Vanilloylglycine

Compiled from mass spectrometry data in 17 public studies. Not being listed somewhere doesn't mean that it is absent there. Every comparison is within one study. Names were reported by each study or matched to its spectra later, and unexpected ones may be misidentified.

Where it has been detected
- blood plasma (Homo sapiens)  6 studies
- urine (Homo sapiens)  3 studies
- blood serum (Homo sapiens)  3 studies
- feces (Homo sapiens)  2 studies
- colostrum (Homo sapiens)  1 study
- breast milk (Homo sapiens)  1 study
- meconium (Homo sapiens)  1 study
- blood serum (Mus musculus)  1 study
- fetal serum (Mus musculus)  1 study
- liver (Mus musculus)  1 study
- blood serum (Sus scrofa)  1 study

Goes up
- antibiotic treatment vs untreated — feces of female C57BL/6J mice — quantified only in antibiotics (n=8)